**PC 44:7**

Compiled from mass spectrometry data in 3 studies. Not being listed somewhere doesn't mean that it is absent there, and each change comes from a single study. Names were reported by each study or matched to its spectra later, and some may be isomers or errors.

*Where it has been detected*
blood plasma (Gadus morhua) [1 study]
neuroblastoma PDX-derived organoid cells (Homo sapiens) [1 study]
ovary (Mytilus edulis) [1 study]
testis (Mytilus edulis) [1 study]